Hex2Cer 18:1;O2/22:0

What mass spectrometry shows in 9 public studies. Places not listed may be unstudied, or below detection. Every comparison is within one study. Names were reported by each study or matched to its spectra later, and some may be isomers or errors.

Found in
- colorectal tumor (Homo sapiens): 1 study
- HEC-1-B cells (Homo sapiens): 1 study
- breast milk (Homo sapiens): 1 study
- N/TERT-1 cells (Homo sapiens): 1 study
- blood serum (Homo sapiens): 1 study
- OVCAR-8 cells (Homo sapiens): 1 study
- EO771 cells (Mus musculus): 1 study
- heart (Mus musculus): 1 study
- bone marrow-derived megakaryocytes (Mus musculus): 1 study